**3-Ethylphenyl sulfate**

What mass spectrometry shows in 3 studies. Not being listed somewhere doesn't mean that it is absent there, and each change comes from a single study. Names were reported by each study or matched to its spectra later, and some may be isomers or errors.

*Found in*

milk (Bos taurus): 1 study
blood plasma (Homo sapiens): 1 study
blood serum (Ovis aries): 1 study